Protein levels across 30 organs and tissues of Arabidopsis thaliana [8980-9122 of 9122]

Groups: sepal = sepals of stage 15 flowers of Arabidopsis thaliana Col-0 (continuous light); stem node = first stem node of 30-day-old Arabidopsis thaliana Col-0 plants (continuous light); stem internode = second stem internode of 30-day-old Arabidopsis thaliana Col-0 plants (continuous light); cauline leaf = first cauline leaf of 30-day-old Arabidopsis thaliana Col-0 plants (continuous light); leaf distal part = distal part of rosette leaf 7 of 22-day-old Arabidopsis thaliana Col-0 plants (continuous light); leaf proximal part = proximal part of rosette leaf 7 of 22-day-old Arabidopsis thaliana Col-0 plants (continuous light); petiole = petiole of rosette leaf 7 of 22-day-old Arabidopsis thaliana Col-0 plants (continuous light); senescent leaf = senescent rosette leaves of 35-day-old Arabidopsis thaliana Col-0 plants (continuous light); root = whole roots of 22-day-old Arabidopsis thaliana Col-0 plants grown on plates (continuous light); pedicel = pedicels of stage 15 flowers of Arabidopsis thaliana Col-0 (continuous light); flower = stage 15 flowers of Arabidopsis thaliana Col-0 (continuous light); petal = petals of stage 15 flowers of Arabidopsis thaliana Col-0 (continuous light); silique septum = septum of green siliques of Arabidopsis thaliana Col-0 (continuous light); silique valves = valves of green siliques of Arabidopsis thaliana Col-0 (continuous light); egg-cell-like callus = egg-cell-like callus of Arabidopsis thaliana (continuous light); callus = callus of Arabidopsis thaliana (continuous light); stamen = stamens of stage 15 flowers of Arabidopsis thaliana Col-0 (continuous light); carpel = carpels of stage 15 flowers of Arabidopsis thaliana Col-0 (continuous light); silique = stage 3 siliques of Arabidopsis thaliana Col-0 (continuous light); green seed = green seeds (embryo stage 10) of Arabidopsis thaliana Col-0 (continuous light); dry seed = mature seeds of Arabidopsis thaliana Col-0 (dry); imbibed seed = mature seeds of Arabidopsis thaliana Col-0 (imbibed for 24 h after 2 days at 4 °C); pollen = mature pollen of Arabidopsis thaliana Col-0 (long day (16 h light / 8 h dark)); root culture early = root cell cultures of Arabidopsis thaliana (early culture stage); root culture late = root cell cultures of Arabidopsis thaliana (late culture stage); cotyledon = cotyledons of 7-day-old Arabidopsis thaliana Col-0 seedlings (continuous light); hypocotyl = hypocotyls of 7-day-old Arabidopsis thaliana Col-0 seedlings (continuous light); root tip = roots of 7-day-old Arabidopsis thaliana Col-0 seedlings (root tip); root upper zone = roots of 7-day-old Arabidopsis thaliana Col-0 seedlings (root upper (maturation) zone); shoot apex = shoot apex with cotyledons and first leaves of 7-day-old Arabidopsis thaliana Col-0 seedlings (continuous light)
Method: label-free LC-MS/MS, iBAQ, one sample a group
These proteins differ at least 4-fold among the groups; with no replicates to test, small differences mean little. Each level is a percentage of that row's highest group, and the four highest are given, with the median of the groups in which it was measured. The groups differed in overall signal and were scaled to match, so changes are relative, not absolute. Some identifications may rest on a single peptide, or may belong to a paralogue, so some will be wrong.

| Gene | Protein id | Protein | Levels |
| --- | --- | --- | --- |
| ERF070 | Q9C995 | Ethylene-responsive transcription factor ERF070 | stamen (100), petal (92), egg-cell-like callus (16), silique valves (2), median of 9 (2) |
| UVR3 | O48652 | (6-4)DNA photolyase | leaf distal part (100), shoot apex (17), root culture late (10), root culture early (9), median of 24 (2) |
| At1g07330 | AT1G07330 | Dentin sialophosphoprotein | pollen (100), stamen (9), shoot apex (2), egg-cell-like callus (2), median of 21 (1) |
| IRE | Q9LE81 | Probable serine/threonine protein kinase IRE | pollen (100), stamen (19), flower (4), petal (2), median of 23 (<1) |
| HSP21.7 | Q9FIT9 | 21.7 kDa class VI heat shock protein | root upper zone (100), root tip (98), root (96), green seed (95), median of 30 (27) |
| SUGTL5 | Q8VZT3 | Sugar transporter ERD6-like 12 | silique valves (100), silique septum (39), sepal (25), petal (9), median of 17 (3) |
| At4g28380 | AT4G28380 | Cell wall hydroxyproline-rich glycoprotein | stem internode (100), stem node (88), silique septum (79), silique valves (20), median of 6 (20) |
| MES1 | Q8S8S9 | Methylesterase 1 | root upper zone (100), stem node (85), hypocotyl (59), sepal (58), median of 20 (13) |
| TBL31 | Q1PFD9 | Protein trichome birefringence-like 31 | cotyledon (100), stem internode (7), stem node (6), green seed (2), median of 12 (<1) |
| MAP1C | Q9FV51 | Methionine aminopeptidase 1C, chloroplastic/mitochondrial | root tip (100), leaf proximal part (42), cotyledon (34), root culture late (30), median of 28 (3) |
| At4g21770 | Q9SVS0 | RNA pseudouridine synthase 6, chloroplastic | shoot apex (100), cotyledon (52), leaf distal part (49), root culture early (31), median of 29 (13) |
| AT5G36340 | AT5G36340 |  | silique septum (100), carpel (78), flower (34), silique (28), median of 7 (28) |
| BGLU13 | Q9LU02 | Beta-glucosidase 13 | pollen (100), stem node (16), stamen (11), silique septum (9), median of 17 (2) |
| MBD1 | Q5XEN5 | Methyl-CpG-binding domain-containing protein 1 | carpel (100), egg-cell-like callus (97), silique (91), root culture early (80), median of 30 (35) |
| DGP3 | Q8H1F6 | DAR GTPase 3, chloroplastic | stamen (100), cotyledon (95), dry seed (88), green seed (69), median of 27 (13) |
| At3g45620 | AT3G45620 | Transducin/WD40 repeat-like superfamily protein | callus (100), dry seed (67), imbibed seed (56), senescent leaf (52), median of 30 (23) |
| GAMT2 | Q5XF78 | Gibberellic acid methyltransferase 2 | green seed (100), leaf proximal part (40), petiole (15), leaf distal part (13), median of 24 (2) |
| GT19 | Q9SUW1 | Probable xyloglucan galactosyltransferase GT19 | pollen (100), senescent leaf (23), silique valves (22), stamen (22), median of 30 (9) |
| At2g06010 | AT2G06010 | AT2G06010 protein | dry seed (100), imbibed seed (89), cotyledon (88), root culture late (73), median of 30 (40) |
| ATG8G | Q9LZZ9 | Autophagy-related protein 8g | root culture early (100), root upper zone (84), egg-cell-like callus (62), stem node (60), median of 28 (21) |
| CYP77A4 | Q9LZ31 | Cytochrome P450 77A4 | green seed (100), carpel (57), silique (55), flower (33), median of 20 (<1) |
| At2g31710 | AT2G31710 | Vacuolar ATPase assembly integral membrane protein VMA21 homolog | root culture late (100), root tip (96), pedicel (73), silique (73), median of 29 (42) |
| At2g34090 | AT2G34090 | MEE18 | pollen (100), stamen (94), cotyledon (21), leaf distal part (18), median of 30 (6) |
| DWA2 | Q6NPN9 | WD repeat-containing protein DWA2 | pollen (100), stem internode (86), root upper zone (67), stem node (54), median of 30 (29) |
| At2g19530 | AT2G19530 | Transmembrane protein | pollen (100), root tip (13), stamen (12), silique (11), median of 27 (4) |
| SRFR1 | F4JS25 | Suppressor of RPS4-RLD 1 | pedicel (100), silique (49), petiole (43), callus (41), median of 30 (23) |
| LSG1-1 | Q9SHS8 | GTPase LSG1-1 | pollen (100), silique valves (59), egg-cell-like callus (47), imbibed seed (43), median of 30 (32) |
| At1g76050 | Q3ECD0 | RNA pseudouridine synthase 2, chloroplastic | shoot apex (100), pedicel (95), cotyledon (83), petiole (59), median of 29 (8) |
| FH10 | Q9SRR2 | Formin-like protein 10 | petiole (100), egg-cell-like callus (62), silique valves (56), root culture late (30), median of 30 (6) |
| At2g46560 | AT2G46560 | Uncharacterized protein At2g46560 | pollen (100), stamen (40), stem node (33), green seed (32), median of 30 (23) |
| ALA2 | P98205 | Phospholipid-transporting ATPase 2 | pollen (100), egg-cell-like callus (51), senescent leaf (40), stamen (38), median of 30 (19) |
| UGT72B2 | Q8W4C2 | UDP-glycosyltransferase 72B2 | cauline leaf (100), cotyledon (84), silique septum (51), leaf proximal part (29), median of 29 (5) |
| At5g11840 | AT5G11840 | YCF36, putative (DUF1230) | cotyledon (100), cauline leaf (77), senescent leaf (68), leaf proximal part (54), median of 24 (12) |
| PCMP-H53 | Q9SMZ2 | Pentatricopeptide repeat-containing protein At4g33170 | root culture early (100), egg-cell-like callus (7), callus (4), carpel (3), median of 26 (<1) |
| At4g09340 | AT4G09340 | Uncharacterized protein AT4g09340 | pollen (100), egg-cell-like callus (96), dry seed (88), silique septum (74), median of 30 (34) |
| At4g26160 | Q8LEK4 | Thioredoxin-like 2-1, chloroplastic | cauline leaf (100), silique valves (55), silique septum (52), cotyledon (50), median of 30 (29) |
| LYK5 | O22808 | Protein LYK5 | dry seed (100), egg-cell-like callus (68), imbibed seed (52), leaf proximal part (45), median of 30 (13) |
| At5g44410 | Q9FI25 | Berberine bridge enzyme-like 27 | cauline leaf (100), petiole (76), stem node (75), senescent leaf (72), median of 30 (23) |
| FTSHI3 | Q9M895 | Probable inactive ATP-dependent zinc metalloprotease FTSHI 3, chloroplastic | cauline leaf (100), leaf proximal part (88), leaf distal part (67), cotyledon (58), median of 29 (14) |
| VPS25 | Q8VZC9 | Vacuolar protein sorting-associated protein 25 | imbibed seed (100), root culture late (96), leaf proximal part (72), petiole (71), median of 30 (28) |
| At3g21300 | AT3G21300 | Uncharacterized protein At3g21300 | shoot apex (100), cotyledon (77), root culture early (64), leaf distal part (58), median of 29 (16) |
| At3g54970 | AT3G54970 | D-aminoacid aminotransferase-like PLP-dependent enzymes superfamily protein | root culture late (100), egg-cell-like callus (96), callus (81), green seed (35), median of 30 (18) |
| At2g02780 | C0LGJ9 | Probable LRR receptor-like serine/threonine-protein kinase At2g02780 | silique septum (100), petal (76), silique valves (62), green seed (55), median of 30 (7) |
| EMB260 | AT1G24340 |  | cauline leaf (100), imbibed seed (73), leaf proximal part (73), petal (70), median of 30 (47) |
| At1g67865 | AT1G67865 | At1g67862/At1g67862 | stem node (100), stem internode (81), leaf proximal part (32), cauline leaf (27), median of 15 (18) |
| At2g23370 | AT2G23370 | Cyclin delta-3 | silique septum (100), senescent leaf (92), egg-cell-like callus (82), sepal (72), median of 30 (35) |
| LAC6 | Q9ZPY2 | Laccase-6 | carpel (100), silique septum (73), pedicel (54), stem internode (31), median of 29 (8) |
| At5g27490 | AT5G27490 | Protein YIP | pollen (100), green seed (60), stamen (37), stem internode (35), median of 30 (19) |
| At4g28703 | AT4G28703 | (thale cress) hypothetical protein | root culture early (100), imbibed seed (19), root (14), dry seed (14), median of 17 (5) |
| At5g66490 | AT5G66490 | Uncharacterized protein At5g66490 | imbibed seed (100), hypocotyl (14), cauline leaf (10), senescent leaf (9), median of 12 (5) |
| NSRA | A1A6K6 | Nuclear speckle RNA-binding protein A | egg-cell-like callus (100), callus (97), root culture late (88), dry seed (83), median of 30 (52) |
| At1g73610 | Q9C9V0 | GDSL esterase/lipase At1g73610 | silique (100), carpel (32), imbibed seed (12), green seed (11), median of 18 (1) |
| UBC32 | Q9LSP7 | Ubiquitin-conjugating enzyme E2 32 | petal (100), pollen (94), stamen (90), silique valves (90), median of 30 (35) |
| At3g19120 | AT3G19120 | AT3g19120/MVI11_3 | carpel (100), root culture late (97), egg-cell-like callus (82), root culture early (70), median of 30 (42) |
| At3g08960 | AT3G08960 | ARM repeat superfamily protein | pollen (100), egg-cell-like callus (90), cauline leaf (77), root culture early (44), median of 30 (27) |
| At5g14480 | AT5G14480 | Beta-1,4-N-acetylglucosaminyltransferase family protein | pollen (100), stamen (10), flower (3), root upper zone (2), median of 16 (<1) |
| ARS1 | Q9M8S7 | Protein ABA AND ROS SENSITIVE 1 | root culture early (100), root culture late (83), egg-cell-like callus (67), callus (66), median of 30 (28) |
| At5g05030 | AT5G05030 | Neprosin PEP catalytic domain-containing protein | green seed (100), imbibed seed (33), dry seed (14), egg-cell-like callus (2), median of 12 (<1) |
| At1g44130 | AT1G44130 | Aspartic proteinase Asp1 | egg-cell-like callus (100), carpel (44), senescent leaf (42), callus (41), median of 23 (4) |
| At5g59940 | AT5G59940 | Cysteine/Histidine-rich C1 domain family protein | green seed (100), root tip (55), root upper zone (8), egg-cell-like callus (1), median of 10 (<1) |
| AT4G30090 | AT4G30090 |  | root culture early (100), callus (55), root culture late (49), green seed (36), median of 28 (4) |
| At4g26310 | AT4G26310 | Elongation factor P (EF-P) family protein | callus (100), root culture early (80), pollen (61), silique valves (53), median of 30 (26) |
| PTST | F4KFB3 | Protein PTST homolog 3, chloroplastic | shoot apex (100), cotyledon (85), cauline leaf (83), leaf distal part (74), median of 30 (48) |
| At1g61690 | AT1G61690 | At1g61690 | pollen (100), imbibed seed (63), root tip (42), dry seed (39), median of 30 (24) |
| SGR1 | O82741 | Magnesium dechelatase SGR1, chloroplastic | dry seed (100), imbibed seed (90), senescent leaf (78), silique valves (39), median of 26 (5) |
| CPK13 | Q8W4I7 | Calcium-dependent protein kinase 13 | stem internode (100), stem node (88), silique valves (87), leaf proximal part (75), median of 30 (39) |
| CRR7 | Q9FL87 | Protein CHLORORESPIRATORY REDUCTION 7, chloroplastic | cotyledon (100), leaf distal part (76), leaf proximal part (68), cauline leaf (64), median of 21 (11) |
| At5g15500 | AT5G15500 | Ankyrin repeat family protein | senescent leaf (100), silique valves (97), sepal (86), silique septum (41), median of 22 (2) |
| ELP5 | F4IQJ2 | Elongator complex protein 5 | imbibed seed (100), green seed (71), callus (70), egg-cell-like callus (60), median of 30 (28) |
| GPL1 | Q8VYD2 | GLABROUS1 enhancer-binding protein-like 1 | green seed (100), imbibed seed (77), silique valves (47), silique (40), median of 30 (23) |
| SNI1 | Q9SWA6 | Negative regulator of systemic acquired resistance SNI1 | root culture late (100), root culture early (57), egg-cell-like callus (40), callus (20), median of 29 (3) |
| At2g02910 | AT2G02910 | (thale cress) hypothetical protein | green seed (100), root culture early (94), pollen (58), root culture late (32), median of 30 (5) |
| At3g59200 | Q9LX51 | F-box/LRR-repeat protein At3g59200 | root culture early (100), root culture late (21), leaf proximal part (8), egg-cell-like callus (6), median of 22 (2) |
| OSB3 | Q8GWJ4 | Protein OSB3, chloroplastic/mitochondrial | egg-cell-like callus (100), callus (79), root culture early (72), root culture late (40), median of 30 (16) |
| KIN13A | Q940B8 | Kinesin-like protein KIN-13A | pollen (100), stem internode (78), petal (73), stem node (73), median of 30 (41) |
| At1g78860 | Q9ZVA5 | EP1-like glycoprotein 4 | imbibed seed (100), dry seed (90), root (68), root tip (68), median of 27 (5) |
| At3g27610 | AT3G27610 | At3g27610 | imbibed seed (100), dry seed (59), callus (54), root culture late (49), median of 30 (27) |
| At3g01311 | AT3G01311 | Actin cross-linking protein, putative (DUF569) | pollen (100), stamen (10), senescent leaf (3), flower (1), median of 13 (<1) |
| At4g25770 | AT4G25770 | (thale cress) hypothetical protein | cauline leaf (100), leaf proximal part (87), callus (85), stem internode (79), median of 30 (28) |
| EOL1 | F4JF14 | Protein ENHANCER OF LHP1 1 | egg-cell-like callus (100), root culture early (97), callus (83), carpel (65), median of 30 (12) |
| AT5G11480 | AT5G11480 |  | cotyledon (100), shoot apex (87), silique (42), root culture early (31), median of 26 (6) |
| 5MAT | Q9LJB4 | Malonyl-CoA:anthocyanidin 5-O-glucoside-6''-O-malonyltransferase | senescent leaf (100), silique (42), petiole (35), carpel (23), median of 24 (2) |
| At2g40800 | AT2G40800 | (thale cress) hypothetical protein | pollen (100), silique septum (81), stamen (73), senescent leaf (65), median of 30 (32) |
| AN | O23702 | C-terminal binding protein AN | carpel (100), callus (89), root culture early (63), stem internode (62), median of 30 (46) |
| SBT4.6 | Q9STF7 | Subtilisin-like protease SBT4.6 | silique septum (100), imbibed seed (51), carpel (45), flower (20), median of 28 (3) |
| At5g52180 | AT5G52180 | Dbj|BAA83359.1 | pollen (100), cotyledon (95), sepal (49), leaf distal part (44), median of 30 (31) |
| NYC1 | Q93ZA0 | Probable chlorophyll(ide) b reductase NYC1, chloroplastic | petal (100), sepal (42), imbibed seed (25), cauline leaf (24), median of 28 (5) |
| At3g07790 | AT3G07790 | (thale cress) hypothetical protein | cotyledon (100), leaf proximal part (88), cauline leaf (87), leaf distal part (65), median of 30 (22) |
| SMXL2 | Q9M0C5 | Protein SMAX1-LIKE 2 | cauline leaf (100), cotyledon (28), sepal (28), leaf distal part (26), median of 30 (6) |
| SULTR1;1 | Q9SAY1 | Sulfate transporter 1.1 | senescent leaf (100), root upper zone (78), root tip (41), stem node (40), median of 21 (14) |
| NPF5.14 | Q8VZE2 | Protein NRT1/ PTR FAMILY 5.14 | silique valves (100), silique septum (45), sepal (38), imbibed seed (32), median of 23 (4) |
| PROT2 | P92962 | Proline transporter 2 | cotyledon (100), petal (74), silique valves (71), sepal (66), median of 29 (29) |
| DCP5-L | Q9FH77 | Decapping 5-like protein | pollen (100), imbibed seed (54), carpel (32), stamen (30), median of 30 (15) |
| At5g59350 | AT5G59350 | Transmembrane protein | pollen (100), stamen (34), egg-cell-like callus (12), imbibed seed (9), median of 19 (1) |
| PMP22 | Q9ZS51 | Peroxisomal membrane protein PMP22 | imbibed seed (100), sepal (78), silique septum (72), silique valves (58), median of 30 (27) |
| MBS1 | Q9M8S0 | Protein METHYLENE BLUE SENSITIVITY 1 | senescent leaf (100), dry seed (100), root culture early (94), green seed (44), median of 16 (6) |
| TAF2 | Q8LPF0 | Transcription initiation factor TFIID subunit 2 | imbibed seed (100), carpel (15), callus (14), egg-cell-like callus (12), median of 30 (5) |
| BCAT1 | Q93Y32 | Branched-chain-amino-acid aminotransferase 1, mitochondrial | stamen (100), petal (57), sepal (50), flower (49), median of 27 (7) |
| RBL1 | Q0WQX7 | RHOMBOID-like protein 1 | pollen (100), cotyledon (27), stamen (15), carpel (10), median of 19 (4) |
| At2g32160 | AT2G32160 | carnosine N-methyltransferase | cauline leaf (100), leaf distal part (73), leaf proximal part (57), senescent leaf (54), median of 25 (4) |
| At5g14460 | AT5G14460 | tRNA pseudouridine(55) synthase | shoot apex (100), cotyledon (74), leaf distal part (59), leaf proximal part (39), median of 28 (10) |
| At3g50370 | AT3G50370 | Uncharacterized protein | egg-cell-like callus (100), pollen (92), root culture early (88), root upper zone (66), median of 30 (41) |
| At2g46080 | AT2G46080 | (thale cress) hypothetical protein | root culture late (100), silique valves (57), root culture early (55), sepal (49), median of 27 (28) |
| SPX1 | Q8LBH4 | SPX domain-containing protein 1 | silique valves (100), root upper zone (41), egg-cell-like callus (29), callus (14), median of 19 (2) |
| SRF1 | Q06BH3 | Protein STRUBBELIG-RECEPTOR FAMILY 1 | leaf distal part (100), petiole (39), egg-cell-like callus (16), callus (13), median of 28 (5) |
| XLT2 | F4K6F1 | Xyloglucan galactosyltransferase XLT2 | stem node (100), leaf distal part (21), petiole (19), pollen (14), median of 30 (5) |
| HVA22F | Q682H0 | HVA22-like protein f | silique septum (100), sepal (36), senescent leaf (29), root (25), median of 26 (10) |
| YLMG1-1 | Q9SRS3 | YlmG homolog protein 1-1, chloroplastic | cotyledon (100), leaf proximal part (77), leaf distal part (75), shoot apex (70), median of 30 (22) |
| At4g14200 | AT4G14200 | Uncharacterized protein At4g14200 | carpel (100), silique (75), flower (62), green seed (52), median of 30 (14) |
| At1g44800 | Q9LPF1 | WAT1-related protein At1g44800 | root tip (100), root upper zone (62), root (62), silique septum (41), median of 24 (6) |
| At5g55720 | Q9FM66 | Putative pectate lyase 21 | petal (100), sepal (37), stamen (29), silique valves (27), median of 23 (4) |
| FPP4 | Q0WSY2 | Filament-like plant protein 4 | green seed (100), stem internode (97), stem node (88), silique (80), median of 30 (34) |
| At2g16860 | AT2G16860 | Pre-mRNA-splicing factor SYF2 | carpel (100), silique (99), dry seed (85), pollen (73), median of 30 (40) |
| EB1A | Q7XJ60 | Microtubule-associated protein RP/EB family member 1A | cotyledon (100), silique (63), carpel (62), root culture early (43), median of 28 (17) |
| APY7 | F4JSH1 | Probable apyrase 7 | pollen (100), petiole (35), pedicel (33), stamen (32), median of 29 (11) |
| At5g65205 | AT5G65205 | AT5g10050/T31P16_40 | silique valves (100), pollen (79), sepal (57), leaf distal part (49), median of 30 (26) |
| RALF1 | Q9SRY3 | Protein RALF-like 1 | root upper zone (100), stem node (55), stamen (54), root tip (41), median of 16 (9) |
| At3g46490 | AT3G46490 | 2-oxoglutarate (2OG) and Fe(II)-dependent oxygenase superfamily protein | hypocotyl (100), petiole (65), cotyledon (36), leaf distal part (27), median of 24 (5) |
| AT1G75160 | AT1G75160 |  | pollen (100), stamen (19), flower (2), shoot apex (1), median of 12 (<1) |
| CID12 | Q9S7N9 | Polyadenylate-binding protein-interacting protein 12 | green seed (100), root tip (78), root culture early (69), root upper zone (65), median of 29 (46) |
| KIN17 | Q9ZVU5 | KIN17-like protein | carpel (100), root culture late (33), dry seed (33), root culture early (33), median of 30 (9) |
| NUP35 | O04326 | Nuclear pore complex protein NUP35 | root culture early (100), egg-cell-like callus (68), callus (61), root culture late (55), median of 30 (24) |
| DHS | Q9FI94 | Deoxyhypusine synthase | egg-cell-like callus (100), root culture early (88), root tip (73), senescent leaf (66), median of 30 (34) |
| IQD32 | Q9FXI5 | Protein IQ-DOMAIN 32 | stem internode (100), pedicel (87), silique (86), stem node (83), median of 30 (32) |
| At2g36355 | AT2G36355 | RAB6-interacting golgin (DUF662) | leaf proximal part (100), petiole (48), leaf distal part (5), silique (2), median of 11 (1) |
| AAP4 | Q9FN04 | Amino acid permease 4 | stamen (100), silique septum (70), senescent leaf (60), petal (52), median of 20 (8) |
| At5g13970 | AT5G13970 | U5 small nuclear ribonucleoprotein TSSC4 | egg-cell-like callus (100), root culture early (64), root culture late (34), callus (30), median of 30 (17) |
| NEK7 | Q9LHI7 | Serine/threonine-protein kinase Nek7 | root culture early (100), stem node (99), stem internode (94), root culture late (91), median of 30 (23) |
| UCC3 | Q96316 | Uclacyanin-3 | stamen (100), root tip (47), pollen (24), root (17), median of 9 (14) |
| PDE318 | AT1G80770 |  | cotyledon (100), shoot apex (83), leaf distal part (48), leaf proximal part (39), median of 29 (12) |
| VPS60-2 | Q9FMC5 | Vacuolar protein sorting-associated protein 60.2 | dry seed (100), pedicel (43), pollen (40), stem node (26), median of 29 (13) |
| CAPH | Q564K3 | Condensin complex subunit 2 | root culture early (100), carpel (29), root upper zone (29), root tip (28), median of 28 (3) |
| RLF | Q9LXD1 | Cytochrome b5 domain-containing protein RLF | pollen (100), root culture early (78), stem internode (61), stamen (57), median of 30 (38) |
| At1g52370 | AT1G52370 | Large ribosomal subunit protein uL22c | root tip (100), carpel (89), egg-cell-like callus (67), callus (65), median of 29 (24) |
| ARID3 | Q940Y3 | AT-rich interactive domain-containing protein 3 | root culture early (100), callus (83), carpel (80), root culture late (72), median of 30 (40) |
| PME24 | Q9SG77 | Putative pectinesterase/pectinesterase inhibitor 24 | root upper zone (100), root tip (68), root (59), hypocotyl (18), median of 26 (2) |
| At5g01350 | AT5G01350 | (thale cress) hypothetical protein | root culture early (100), green seed (77), senescent leaf (33), silique (26), median of 19 (11) |
| OFUT36 | Q9FK30 | O-fucosyltransferase 36 | pollen (100), stem internode (59), stem node (47), leaf distal part (41), median of 30 (25) |
| HAG1 | Q9AR19 | Histone acetyltransferase GCN5 | root culture late (100), root culture early (89), egg-cell-like callus (81), callus (62), median of 30 (22) |
| EER5 | Q8GWE6 | Enhanced ethylene response protein 5 | root culture late (100), egg-cell-like callus (64), root culture early (55), callus (40), median of 30 (20) |
| VTE5 | Q9LZ76 | Phytol kinase 1, chloroplastic | senescent leaf (100), leaf proximal part (63), silique septum (57), silique valves (53), median of 26 (5) |
| JJJ1 | Q9C911 | DNAJ protein JJJ1 homolog | cauline leaf (100), shoot apex (91), cotyledon (89), green seed (86), median of 30 (16) |
| At4g28070 | AT4G28070 | AFG1-like ATPase family protein | pollen (100), egg-cell-like callus (62), root culture late (44), imbibed seed (40), median of 30 (16) |